## 3-Hydroxydecanoic acid

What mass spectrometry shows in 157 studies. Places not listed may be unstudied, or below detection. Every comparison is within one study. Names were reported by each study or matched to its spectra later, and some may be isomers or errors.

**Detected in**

• blood plasma (Homo sapiens) [24 studies]
• blood serum (Homo sapiens) [21 studies]
• blood serum (Mus musculus) [16 studies]
• feces (Homo sapiens) [7 studies]
• liver (Mus musculus) [7 studies]
• feces (Mus musculus) [6 studies]
• blood serum (Rattus norvegicus) [6 studies]
• blood plasma (Mus musculus) [4 studies]
• cecal contents (Mus musculus) [4 studies]
• head (Drosophila melanogaster) [2 studies]
• cecal contents (Gallus gallus) [2 studies]
• breast milk (Homo sapiens) [2 studies]
• heart (Mus musculus) [2 studies]
• quadriceps muscle (Mus musculus) [2 studies]
• blood plasma (Rattus norvegicus) [2 studies]
• cultured cells (Salmonella enterica) [2 studies]
• blood plasma (Sus scrofa) [2 studies]
• cultured cells (Bacteria) [1 study]
• liver (Bos grunniens) [1 study]
• feces (Bos taurus) [1 study]
• blood plasma (Bos taurus) [1 study]
• milk (Bos taurus) [1 study]
• rumen fluid (Capra hircus) [1 study]
• blood serum (Capra hircus) [1 study]
• whole body (Drosophila melanogaster) [1 study]
• intestinal contents (Gallus gallus) [1 study]
• HEK293 cells (Homo sapiens) [1 study]
• saliva (Homo sapiens) [1 study]
• colostrum (Homo sapiens) [1 study]
• urine (Homo sapiens) [1 study]
• kidney (Homo sapiens) [1 study]
• vitreous humor (Homo sapiens) [1 study]
• bronchial epithelial lining fluid (Homo sapiens) [1 study]
• nasal lavage fluid (Homo sapiens) [1 study]
• sputum (Homo sapiens) [1 study]
• skin (Homo sapiens) [1 study]
• patient-derived xenograft tumor (Homo sapiens with Mus musculus) [1 study]
• breast tumor (Homo sapiens) [1 study]
• HepaRG cells (Homo sapiens) [1 study]
• hepatocytes (Homo sapiens) [1 study]
• glioblastoma xenograft (Homo sapiens with Mus musculus) [1 study]
• follicular fluid (Homo sapiens) [1 study]
• colon (Macaca fascicularis) [1 study]
• feces (Manis javanica with Manis pentadactyla) [1 study]
• cultured cells (Mesorhizobium metallidurans) [1 study]
• enthesis interstitial fluid (Mus musculus) [1 study]
• heart left ventricle (Mus musculus) [1 study]
• colon (Mus musculus) [1 study]
• gastrocnemius muscle (Mus musculus) [1 study]
• intestinal contents (Mus musculus) [1 study]
• lung (Mus musculus) [1 study]
• gut contents (Mus musculus) [1 study]
• epididymal white adipose tissue (Mus musculus) [1 study]
• skeletal muscle (Mus musculus) [1 study]
• visceral white adipose tissue (Mus musculus) [1 study]
• embryonic stem cells (Mus musculus) [1 study]
• placenta (Mus musculus) [1 study]
• brain (Mus musculus) [1 study]
• striatum (Mus musculus) [1 study]
• blood serum (Mus musculus with Babesia microti) [1 study]
• blood plasma (Ovis aries) [1 study]
• blood serum (Ovis aries) [1 study]
• colon (Rattus norvegicus) [1 study]
• cecal content (Rattus norvegicus) [1 study]
• hepatocytes (Rattus norvegicus) [1 study]
• cultured cells (Streptococcus pneumoniae) [1 study]
• blood serum (Sus scrofa) [1 study]
• endometrium (Sus scrofa) [1 study]
• heart (Sus scrofa) [1 study]
• aerobic granular sludge (microbial community) [1 study]
• forest soil (microbial community) [1 study]
• enrichment culture (microbial community) [1 study]
• anammox biofilm (microbial community) [1 study]
• rhizosphere soil (microbial community with Carthamus tinctorius) [1 study]
• supragingival dental plaque (microbial community with Homo sapiens) [1 study]
• hindgut (microbial community with Bombus terrestris) [1 study]

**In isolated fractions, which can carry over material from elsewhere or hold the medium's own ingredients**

• cell suspension culture, soluble fraction (Arabidopsis thaliana) [1 study]
• cultured cells, extracellular vesicles (Bacillus subtilis) [1 study]
• HepaRG cells, culture medium (Homo sapiens) [1 study]
• hepatocytes, culture medium (Homo sapiens) [1 study]
• cultured cells, culture medium (Lactobacillus plantarum) [1 study]
• hepatocytes, culture medium (Rattus norvegicus) [1 study]
• cultured cells, extracellular vesicles (Shewanella oneidensis) [1 study]
• cultured cells, culture medium (Streptomyces sp. HU2014) [1 study]
• cultured cells, culture medium (microbial community) [1 study]

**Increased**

• high-fat high-fructose diet vs basal diet (10 weeks) [blood plasma of male Sprague-Dawley rats]: 1.6x (n=6)
• high-fat diet (NAFLD) vs standard chow, 12 weeks [blood serum of male C57BL/6 mice]: 1.7x (n=9)
• high-fat diet vs standard diet, wild type [blood serum of adult male C57BL/6J mice]: 1.6x (n=4)
• high-fat diet vs standard diet, NQO1 transgenic [blood serum of adult male C57BL/6J mice]: 1.9x (n=5)
• high-fat diet vs standard diet, wild type [epididymal white adipose tissue of adult male C57BL/6J mice]: 2.6x (n=5)
• high-fat diet vs standard diet, NQO1 transgenic [epididymal white adipose tissue of adult male C57BL/6J mice]: 2.5x (n=5)
• 10 µM tebufenpyrad (24 h) vs DMSO control [culture medium of human HepaRG cells]: 7x (n=3)
• 10 µM tebufenpyrad vs DMSO control, 1 h [culture medium of human HepaRG cells]: 13x (n=3)
• 10 µM tebufenpyrad vs DMSO control, 4 h [culture medium of human HepaRG cells]: 10x (n=3)
• 10 µM tebufenpyrad vs DMSO control, 24 h [culture medium of human HepaRG cells]: 11x (n=3)
• yogurt (fermented) vs non-fermented milk [lyophilized dairy products made from cow's milk]: 2.6x (n=5)
• high-fat diet vs standard diet, wild type [skeletal muscle of adult male C57BL/6J mice]: 1.9x (n=5)
• high-fat diet vs standard diet, NQO1 transgenic [skeletal muscle of adult male C57BL/6J mice]: 1.7x (n=5)
• acute wound edge day 7 vs unwounded skin [skin biopsies from the lower leg of older human adults]: 3.9x (n=13)
• acute wound edge day 7 vs day 1 [skin biopsies from the lower leg of older human adults]: 2.9x (n=13)
• high-fat diet vs standard diet, NQO1 transgenic [visceral white adipose tissue of adult male C57BL/6J mice]: 3.3x (n=5)
• high sugar diet (7 days) vs control diet, both fasted [bodies (thorax and abdomen) of adult male Drosophila melanogaster (w1118CS)]: 1.7x (n=5)
• high sugar diet (7 days) vs control diet, both refed with glucose [bodies (thorax and abdomen) of adult male Drosophila melanogaster (w1118CS)]: 1.9x (n=5)

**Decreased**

• hepatocellular carcinoma vs healthy donors [human blood plasma]: 1.6x (n=35)
• cholecystectomy vs sham operation, 6 weeks after surgery [serum of C57BL/6 mice]: 1.9x (n=6)
• Charles River (hyperparasitemia-susceptible) vs Jackson (resistant) vendor mice [blood serum of 7-week-old female C57BL/6 mice]: 2.1x (n=6)
• Babesia microti infection, 9 days vs non-infected [serum of female BALB/c mice]: 2.1x (n=8)
• breast cancer vs healthy controls [blood serum of adult women]: 1.7x (n=27)
• DSS-induced colitis vs healthy control [colon tissue of male C57BL/6 mice]: 2.9x (n=6)
• Sphingomonas paucimobilis-conditioned vs uninoculated LB medium [LB broth culture supernatant for Sphingomonas paucimobilis]: 3.2x (n=3)
• myocardial ischemia-reperfusion (infarct border zone) vs sham [left ventricular myocardium of male C57BL/6J mice]: 2.2x (n=8)
• tobacco–safflower rotation at Longpan vs soybean–safflower rotation at Chenghai [rhizosphere soil of flowering safflower (Carthamus tinctorius) in field plots in Yunnan]: 9.3x (n=6)
• apple orchard intercropping at Lijiang vs soybean–safflower rotation at Chenghai [rhizosphere soil of flowering safflower (Carthamus tinctorius) in field plots in Yunnan]: 12x (n=6)
• refed with glucose (1 h) vs fasted, on control diet [bodies (thorax and abdomen) of adult male Drosophila melanogaster (w1118CS)]: 2.1x (n=5)
• refed with glucose (1 h) vs fasted, after 7 days of high sugar diet [bodies (thorax and abdomen) of adult male Drosophila melanogaster (w1118CS)]: 2.2x (n=5)